## Lipids of Beagle puppy liver, negative-ion LC-MS/MS

Liver tissue from young beagle puppies was extracted with dichloromethane and methanol and profiled by reverse-phase liquid chromatography with tandem mass spectrometry in negative-ion mode. The animals had been orally inoculated with embryonated eggs of the roundworm Toxocara canis or with saline, and were sampled 12 hours, 24 hours or 36 days later. In the definitive host, T. canis larvae hatch in the gut and migrate through the liver and lungs. All animals are pooled here to give a general picture of hepatic lipids.

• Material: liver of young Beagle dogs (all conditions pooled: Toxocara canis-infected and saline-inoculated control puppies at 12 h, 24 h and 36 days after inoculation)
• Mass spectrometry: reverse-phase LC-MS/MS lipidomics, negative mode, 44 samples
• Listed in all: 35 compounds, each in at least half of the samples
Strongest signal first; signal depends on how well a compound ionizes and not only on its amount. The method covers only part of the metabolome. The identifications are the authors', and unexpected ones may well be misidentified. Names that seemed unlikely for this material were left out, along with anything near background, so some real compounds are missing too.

PE 36:2; LPC 18:0; FA 20:4; LPC 16:0; LPC 20:4; PI 16:0_20:4; LPC 18:2; PI 34:1; PI 18:1_20:4; LPC 22:6; LPG 16:0; PG 16:0_18:2; PC 18:2_20:4; LPS 18:0; LPC 18:1; LPI 20:4; FA 22:5; PI 18:1_18:2; PC 16:1_18:2; PC 16:0_20:5; PG 18:1_18:2.
LPI 16:0; LPC 22:5; LPC 16:1; LPG 18:1; LPI 18:1; LPC 17:0; LPI 18:2; PA 18:0_18:1; GlcCer 18:1;O2/24:1; LPC 15:0; LPC 14:0; PS 16:0_18:2; PG 16:0_16:1; PS 16:0_20:4.

The strongest signals come from PE 36:2, lysophosphatidylcholines and free arachidonic acid (FA 20:4), with phosphatidylinositol, phosphatidylglycerol and phosphatidylcholine species also prominent. Arachidonate-containing inositol lipids such as PI 16:0_20:4 and PI 18:1_20:4 stand out among the intact phospholipids. Ionization efficiency differs between lipid classes, so these intensities rank signals rather than amounts, and the pool includes infected as well as control animals.